Title: Serum metabolites of mice with cerulein-induced acute pancreatitis (positive-mode LC-MS)

Acute pancreatitis was induced in C57BL/6 mice with cerulein, a cholecystokinin analogue that overstimulates pancreatic acinar cells at high doses. These mice received no probiotic. Their blood serum was profiled by untargeted reverse-phase LC-MS in positive ion mode.

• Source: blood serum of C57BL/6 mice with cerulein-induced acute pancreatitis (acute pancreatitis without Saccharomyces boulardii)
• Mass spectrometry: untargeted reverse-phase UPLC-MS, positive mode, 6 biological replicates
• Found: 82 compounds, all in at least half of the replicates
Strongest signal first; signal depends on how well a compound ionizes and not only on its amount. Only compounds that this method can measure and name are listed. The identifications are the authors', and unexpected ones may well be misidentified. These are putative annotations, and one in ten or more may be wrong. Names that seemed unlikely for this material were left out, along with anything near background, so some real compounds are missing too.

rank	metabolite	detected in
1	LPC 18:2	6/6
2	PC 18:1_22:6	6/6
3	PC 16:0_18:3	6/6
4	PC 16:0_20:5	6/6
5	LPE 22:6	6/6
6	LPC 18:1	6/6
7	LPE 18:2	6/6
8	LPC 16:1	6/6
9	PC 16:0_22:5	6/6
10	SM 18:1;O2/24:1	6/6
11	LPE 16:0	6/6
12	CAR 2:0	6/6
13	LPC 20:5	6/6
14	LPE 18:1	6/6
15	Isoleucine	6/6
16	LPC 20:3	6/6
17	S1P	6/6
18	Carnitine	6/6
19	CAR 18:1	6/6
20	Glycerophosphocholine	6/6
21	Proline	6/6
22	Sphinganine 1-phosphate	6/6
23	CAR 18:2	6/6
24	Butyrylcarnitine	6/6
25	CAR 18:0	6/6
26	CAR 3:0	6/6
27	Methionine sulfoxide	6/6
28	MG 18:2	6/6
29	Taurocholic acid	6/6
30	CAR 16:1	6/6
31	Glu-Phe	6/6
32	Pipecolic acid	6/6
33	CAR 14:1	6/6
34	Adenosine	6/6
35	Deoxycarnitine	6/6
36	Taurine	6/6
37	Retinol	6/6
38	Indole-3-propionic acid	6/6
39	Vaccenic acid	6/6
40	N6,N6,N6-Trimethyllysine	6/6
41	Trimethylamine N-oxide	6/6
42	Glu-Ala	6/6
43	12-Ketolithocholic acid	6/6
44	Sphingosine	6/6
45	Hippuric acid	6/6
46	CAR 10:1	6/6
47	CAR 6:0	6/6
48	Xanthine	6/6
49	CAR 12:0	6/6
50	Hyp-Gly	6/6
51	Kynurenine	6/6
52	Cytidine	6/6
53	Nicotinamide	6/6
54	Cer 18:1;O2/24:1	6/6
55	Imidazoleacetic acid	6/6
56	SDMA	6/6
57	Biliverdin	6/6
58	9-HODE	6/6
59	SM 18:1;O2/14:0	5/6
60	5'-Methylthioadenosine	6/6
61	Thymine	6/6
62	CAR 8:0	6/6
63	CAR 10:0	6/6
64	Tauro-alpha-muricholic acid	6/6
65	Phe-Glu	6/6
66	Taurochenodeoxycholic acid	6/6
67	AMP	6/6
68	CAR 4:0;OH	6/6
69	Uracil	6/6
70	MG 16:0	6/6
71	1,5-Anhydroglucitol	6/6
72	3-Hydroxyanthranilic acid	6/6
73	N1-Acetylspermidine	6/6
74	Guanosine	6/6
75	Indole-3-acetic acid	6/6
76	beta-Muricholic acid	6/6
77	Cystine	6/6
78	4-Hydroxyphenylacetic acid	6/6
79	Riboflavin	6/6
80	5-Hydroxyindoleacetic acid	6/6
81	Homocitrulline	6/6
82	Aspartic acid	6/6

Choline-containing lipids lead the list: LPC 18:2 and phosphatidylcholines rich in polyunsaturated chains (PC 18:1_22:6, PC 16:0_20:5). Sphingomyelin SM 18:1;O2/24:1 is also prominent. A series of acylcarnitines, from acetylcarnitine to long-chain species, is also detected, along with sphingosine 1-phosphate.